# S-(Hercyn-2-yl)cysteine S-oxide

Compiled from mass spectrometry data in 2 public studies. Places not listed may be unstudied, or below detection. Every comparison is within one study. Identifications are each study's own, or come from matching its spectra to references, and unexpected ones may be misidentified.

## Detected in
* cultured cells (Schizosaccharomyces pombe) [1 study]

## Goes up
* wild-type Schizosaccharomyces pombe 972 h- cells grown in EMM2 medium | 15 min nitrogen starvation vs before starvation | 2-fold (n=3)
* wild-type Schizosaccharomyces pombe 972 h- cells grown in EMM2 medium | 30 min nitrogen starvation vs before starvation | 8.3-fold (n=3)
* wild-type Schizosaccharomyces pombe 972 h- cells grown in EMM2 medium | 60 min nitrogen starvation vs before starvation | 83-fold (n=3)